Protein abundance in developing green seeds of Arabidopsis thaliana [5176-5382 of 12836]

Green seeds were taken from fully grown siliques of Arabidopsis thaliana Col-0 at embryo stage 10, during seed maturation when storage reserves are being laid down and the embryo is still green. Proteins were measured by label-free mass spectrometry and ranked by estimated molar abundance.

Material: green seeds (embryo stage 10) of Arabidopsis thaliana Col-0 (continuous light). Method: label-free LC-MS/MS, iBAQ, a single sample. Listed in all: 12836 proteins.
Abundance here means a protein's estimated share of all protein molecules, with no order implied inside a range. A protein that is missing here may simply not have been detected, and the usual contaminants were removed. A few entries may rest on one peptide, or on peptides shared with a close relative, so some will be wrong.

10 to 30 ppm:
Gene	Name
ALG11	GDP-Man:Man(3)GlcNAc(2)-PP-Dol alpha-1,2-mannosyltransferase
APS3	ATP-sulfurylase 3, chloroplastic
ARP3	Actin-related protein 3
At1g03280	TFIIE-alpha 1
At1g17220	Translation initiation factor IF-2, chloroplastic
At1g24300	GYF domain-containing protein
At1g28650	GDSL esterase/lipase At1g28650
At1g30070	Calcyclin-binding protein
At1g60620	DNA-directed RNA polymerases I and III subunit RPAC1
At1g60990	Putative transferase At1g60990, chloroplastic
At1g70820	phosphoglucomutase (alpha-D-glucose-1,6-bisphosphate-dependent)
At1g71790	F-actin-capping protein subunit beta
At1g74640	Alpha/beta-Hydrolases superfamily protein
At1g76200	NADH dehydrogenase [ubiquinone] 1 beta subcomplex subunit 2
At2g03420	Uncharacterized protein At2g03420
At2g10950	BSD domain-containing protein
At2g20060	Large ribosomal subunit protein uL4m
At2g25830	Probable transcriptional regulatory protein At2g25830
At2g27360	GDSL esterase/lipase At2g27360
At2g38090	Duplicated homeodomain-like superfamily protein
At3g16300	CASP-like protein 3A1
At3g22220	HAT transposon superfamily
At3g24040	Glycosyltransferase
At3g55605	At3g55605
At3g61200	Thioesterase domain-containing protein
At4g02860	Uncharacterized protein At4g02860
At4g10100	Molybdopterin synthase sulfur carrier subunit
At4g14200	Uncharacterized protein At4g14200
AT4G16330	
At4g27640	AT4G27640 protein
AT5G01430	
At5g06110	Cell division related protein-like
At5g12240	Uncharacterized protein
At5g14240	Uncharacterized protein At5g14240
At5g22280	Peptidyl-prolyl cis-trans isomerase G
At5g22620	Probable 2-carboxy-D-arabinitol-1-phosphatase
At5g38360	Uncharacterized protein At5g38360
At5g51840	RAB6-interacting golgin
At5g55050	GDSL esterase/lipase At5g55050
At5g58410	E3 ubiquitin-protein ligase listerin
AT5G58660	
BBR	E3 ubiquitin ligase BIG BROTHER-related
CABIN1	Calcineurin-binding protein 1
CB5-A	Cytochrome b5 isoform A
CDKC-2	Cyclin-dependent kinase C-2
CIP7	COP1-interacting protein 7
CKL11	Casein kinase 1-like protein 11
CRWN3	Protein CROWDED NUCLEI 3
CSP1	Cold shock protein 1
CTN	Splicing factor Cactin
DDB1B	DNA damage-binding protein 1b
DIR1	Putative lipid-transfer protein DIR1
DTX35	Protein DETOXIFICATION 35
ECT3	YTH domain-containing protein ECT3
ELP4	Elongator complex protein 4
ENODL12	Early nodulin-like protein 12
FTSH12	ATP-dependent zinc metalloprotease FTSH 12, chloroplastic
GLP9	Germin-like protein subfamily 1 member 8
GPAT9	Glycerol-3-phosphate acyltransferase 9
HRD1B	ERAD-associated E3 ubiquitin-protein ligase HRD1B
KUA1	Transcription factor KUA1
LCKB2	Sphingoid long-chain bases kinase 2, mitochondrial
LIP1P	Lipoyl synthase, chloroplastic
LSMT-L	[Fructose-bisphosphate aldolase]-lysine N-methyltransferase, chloroplastic
LUG	Transcriptional corepressor LEUNIG
LYM3	LysM domain-containing GPI-anchored protein 3
MEMB11	Membrin-11
MIRO2	Mitochondrial Rho GTPase 2
NDA2	Internal alternative NAD(P)H-ubiquinone oxidoreductase A2, mitochondrial
NQR	NADPH:quinone oxidoreductase
NUP85	Nuclear pore complex protein NUP85
OPT5	Oligopeptide transporter 5
PAP27	Probable inactive purple acid phosphatase 27
PDLP2	Plasmodesmata-located protein 2
PFP-BETA2	Pyrophosphate--fructose 6-phosphate 1-phosphotransferase subunit beta 2
PGL2	Probable 6-phosphogluconolactonase 2
RABG3A	Ras-related protein RABG3a
RFS6	Probable galactinol--sucrose galactosyltransferase 6
RPL28	Large ribosomal subunit protein bL28c
rpoC2	DNA-directed RNA polymerase subunit beta''
SAT32	
SCAMP3	Secretory carrier-associated membrane protein 3
SEU	Transcriptional corepressor SEUSS
SPS2	Probable sucrose-phosphate synthase 2
SR30	Serine/arginine-rich splicing factor SR30
TOC90	Translocase of chloroplast 90, chloroplastic
TRB1	Telomere repeat-binding factor 1
TRM112B	Multifunctional methyltransferase subunit TRM112 homolog B
TTM3	Triphosphate tunnel metalloenzyme 3
UGE5	UDP-glucose 4-epimerase 5
UGT76E2	UDP-glycosyltransferase 76E2
UGT79B4	UDP-glycosyltransferase 79B4
UPF3	Regulator of nonsense transcripts UPF3
VHA-G2	V-type proton ATPase subunit G2
VPS41	Vacuolar protein sorting-associated protein 41 homolog
WNK6	Probable serine/threonine-protein kinase WNK6
YAO	U3 snoRNP-associated protein-like YAO
ZFWD2	Zinc finger CCCH domain-containing protein 63

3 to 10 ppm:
Gene name	Protein
4CLL9	4-coumarate--CoA ligase-like 9
ADPG2	Polygalacturonase ADPG2
ADT4	Arogenate dehydratase 4, chloroplastic
At1g06070	BZIP domain-containing protein
At1g07470	Uncharacterized protein
At1g12850	At1g12850/F13K23_8
At1g14060	(thale cress) hypothetical protein
At1g18180	3-oxo-5-alpha-steroid 4-dehydrogenase (DUF1295)
At1g24350	AT1G24350 protein
AT1G25570	
AT1G28760	
At1g54500	At1g54500/F20D21_31
At1g55890	Small ribosomal subunit protein mS78 (rPPR3a)
At1g68680	At1g68680
At1g69980	At1g69980
At1g72090	Threonylcarbamoyladenosine tRNA methylthiotransferase
At1g73940	(thale cress) hypothetical protein
At1g75210	Cytosolic IMP-GMP specific 5-nucleotidase, putative
At2g16660	(thale cress) hypothetical protein
At2g16860	Pre-mRNA-splicing factor SYF2
At2g25355	Ribosomal RNA-processing protein 40
At3g05760	AT3g05760/F10A16_5
At3g15110	At3g15110
At3g28700	Protein arginine methyltransferase NDUFAF7
At3g42950	Polygalacturonase
At4g01210	Uncharacterized protein AT4g01210
At4g15520	tRNA/rRNA methyltransferase SpoU type domain-containing protein
At4g23860	PHD finger protein-like protein
At4g24930	Thylakoid lumenal 17.9 kDa protein, chloroplastic
At4g26130	AT4g26130/F20B18_240
At4g31080	Lunapark zinc ribbon domain-containing protein
At4g31460	Large ribosomal subunit protein bL28m
At5g04000	Uncharacterized protein F8F6_210
At5g06360	Ribosome biogenesis protein NSA2 homolog
At5g15810	tRNA (guanine(26)-N(2))-dimethyltransferase 1
AT5G17900	
At5g19630	Alpha/beta-Hydrolases superfamily protein
At5g20160	H/ACA ribonucleoprotein complex subunit 2
At5g20200	Nucleoporin-like protein
At5g22120	Uncharacterized protein At5g22120
At5g38840	FHA domain-containing protein
At5g39180	Germin-like protein subfamily 1 member 19
AT5G50310	
At5g53860	Uncharacterized protein At5g53860
At5g56140	KH domain-containing protein At5g56140
At5g59460	Scarecrow-like transcription factor 11 (SCL11)
ATE1	
ATG16	Autophagy-related protein 16
ATG8G	Autophagy-related protein 8g
BHLH60	Transcription factor bHLH60
BUB3.2	Mitotic checkpoint protein BUB3.2
CIP1	COP1-interactive protein 1
COX19-2	
CSLA7	Glucomannan 4-beta-mannosyltransferase 7
CUV	Pre-mRNA-splicing factor ATP-dependent RNA helicase DEAH7
DCAF1	DDB1- and CUL4-associated factor homolog 1
DFRA	Dihydroflavonol 4-reductase
ECA3	Calcium-transporting ATPase 3, endoplasmic reticulum-type
EFTS	Elongation factor Ts, mitochondrial
ERECTA	LRR receptor-like serine/threonine-protein kinase ERECTA
EREL1	PX domain-containing protein EREL1
ESP3	Pre-mRNA-splicing factor ATP-dependent RNA helicase DEAH1
GALAK	Galacturonokinase
GC2	Golgin candidate 2
GSH3	Probable glutamate dehydrogenase 3
GSO1	LRR receptor-like serine/threonine-protein kinase GSO1
GT14	Probable xyloglucan galactosyltransferase GT14
HISN7	Bifunctional phosphatase IMPL2, chloroplastic
HY2	Phytochromobilin:ferredoxin oxidoreductase, chloroplastic
KPHMT2	3-methyl-2-oxobutanoate hydroxymethyltransferase 2, mitochondrial
LPCAT2	Lysophospholipid acyltransferase 2
LSM6B	Sm-like protein LSM36B
MAPR4	Membrane-associated progesterone-binding protein 4
MED4	Mediator of RNA polymerase II transcription subunit 4
MON1	Vacuolar fusion protein MON1 homolog
MUB1	Membrane-anchored ubiquitin-fold protein 1
NAA20	N-terminal acetyltransferase B complex catalytic subunit NAA20
NAR1	Protein NAR1
NHL2	NDR1/HIN1-like protein 2
NUP205	Nuclear pore complex protein NUP205
PAI2	N-(5'-phosphoribosyl)anthranilate isomerase 2, chloroplastic
PCAP2	Plasma membrane-associated cation-binding protein 2
PCFS4	Polyadenylation and cleavage factor homolog 4
PCMP-E56	Pentatricopeptide repeat-containing protein At1g32415, mitochondrial
PCMP-H66	Pentatricopeptide repeat-containing protein At2g15690, mitochondrial
PES	Pescadillo homolog
PEX11A	Peroxisomal membrane protein 11A
PEX19-2	Peroxisome biogenesis protein 19-2
PGPS1	CDP-diacylglycerol--glycerol-3-phosphate 3-phosphatidyltransferase 1, chloroplastic/mitochondrial
PGR5	Protein PROTON GRADIENT REGULATION 5, chloroplastic
PLDBETA1	Phospholipase D beta 1
POT3	Potassium transporter 3
PUMP5	Mitochondrial uncoupling protein 5
RIC7	
ROH1A	Protein ROH1A
RPL2-N	Large ribosomal subunit protein uL2mz, N-terminal part
SAP2	Zinc finger A20 and AN1 domain-containing stress-associated protein 2
SCE1	SUMO-conjugating enzyme SCE1
SYN4	Sister chromatid cohesion 1 protein 4
TET3	Tetraspanin-3
THA2	Probable low-specificity L-threonine aldolase 2
TOP1A	DNA topoisomerase 1 alpha
TPPG	Probable trehalose-phosphate phosphatase G
TPS4	Probable alpha,alpha-trehalose-phosphate synthase [UDP-forming] 4
TUN	UDP-glycosyltransferase TURAN
URT1	UTP:RNA uridylyltransferase 1
VPS39	Vacuolar sorting protein 39
WRKY25	Probable WRKY transcription factor 25
XRN4	5'-3' exoribonuclease 4